Fecal metabolite levels across chow-fed, PCOS-model and herbal formula-treated mice, positive ion mode

Young female C57BL/6 mice were treated with antibiotics and then assigned to one of three groups for 20 days. Controls ate normal chow and received sesame oil injections. PCOS-model mice ate a high-fat diet and received daily DHEA, and a third group received the same model treatment plus the Yulin Tong Bu herbal decoction by gavage. Feces were profiled by untargeted liquid chromatography-mass spectrometry.

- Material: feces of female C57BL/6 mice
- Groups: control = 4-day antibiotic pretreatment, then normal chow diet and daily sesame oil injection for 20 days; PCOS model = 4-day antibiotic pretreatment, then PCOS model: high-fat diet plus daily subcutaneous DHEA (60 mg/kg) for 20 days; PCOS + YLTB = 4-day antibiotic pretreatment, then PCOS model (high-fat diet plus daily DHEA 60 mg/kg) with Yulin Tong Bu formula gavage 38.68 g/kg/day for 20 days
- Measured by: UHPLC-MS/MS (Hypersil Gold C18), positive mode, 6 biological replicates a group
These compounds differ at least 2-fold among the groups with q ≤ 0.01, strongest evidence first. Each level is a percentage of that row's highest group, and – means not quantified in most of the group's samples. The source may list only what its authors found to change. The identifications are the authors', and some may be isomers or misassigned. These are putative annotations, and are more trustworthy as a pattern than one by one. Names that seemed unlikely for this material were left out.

metabolite	control	PCOS model	PCOS + YLTB
Wogonin	42	1	100
Diosmetin	100	2	57
Ferulic acid	100	6	39
Deoxycorticosterone	5	100	17
Argininosuccinic acid	100	15	79
Deoxyuridine	100	16	74
Carnosine	100	21	66
CAR 16:0	22	100	34
Methylimidazoleacetic acid	100	19	91
Deoxycytidine	98	28	100
Asparagine	34	100	46

Plant compounds separate the groups. Wogonin peaks with the herbal formula, while diosmetin and ferulic acid peak in chow-fed controls and are intermediate with the formula. Deoxycorticosterone and the carnitine CAR 16:0 peak in the model group, which was on the purified high-fat diet.